Serum metabolites in chronic renal failure with anemia versus healthy adults, negative-mode LC-MS

Serum from adults with advanced chronic renal failure (eGFR below 20 mL/min/1.73 m²) and anemia, not yet on dialysis, was compared with serum from age- and sex-matched adults with normal kidney function. Extracts were profiled by untargeted reverse-phase LC-MS in negative ionization mode. As filtration falls, many small molecules normally cleared in urine build up in the blood.

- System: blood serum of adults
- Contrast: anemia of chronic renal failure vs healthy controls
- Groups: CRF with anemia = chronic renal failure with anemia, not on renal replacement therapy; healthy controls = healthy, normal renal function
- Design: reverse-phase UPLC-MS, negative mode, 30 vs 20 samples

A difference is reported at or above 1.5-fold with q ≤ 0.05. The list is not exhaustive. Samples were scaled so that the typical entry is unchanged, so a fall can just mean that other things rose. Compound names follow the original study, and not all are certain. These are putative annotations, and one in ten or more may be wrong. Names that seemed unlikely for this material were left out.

Of 50 compounds tested, 9 were higher and 2 lower in “CRF with anemia” than in “healthy controls”.

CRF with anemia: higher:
compound	fold change	replicates agreeing	q
N-Acetylaspartic acid	5.8x	30/30	3e-07
Gluconic acid	4x	30/30	4e-12
Arabitol	3.9x	30/30	1e-09
Glucuronic acid	3.8x	30/30	4e-13
3-Methyl-2-oxobutanoic acid	3.3x	30/30	4e-12
Imidazolelactic acid	2.8x	30/30	3e-10
Hypoxanthine	2.5x	25/30	0.01
Citrulline	2.2x	29/30	1e-09
Cystine	2.1x	29/30	7e-05

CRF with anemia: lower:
compound	fold change	replicates agreeing	q
2-Aminoadipic acid	3.2x	28/30	2e-10
9,10-DiHOME	1.6x	30/30	2e-08

Most of the increases are small polar compounds that the kidney normally clears, including the sugar alcohol arabitol, the sugar acids gluconic and glucuronic acid, N-acetylaspartic acid, hypoxanthine and citrulline. The rise in 3-methyl-2-oxobutanoic acid, the keto analogue of valine, may partly reflect ketoacid supplements often prescribed in advanced kidney disease. Patients also take many medications, which can add or alter serum compounds.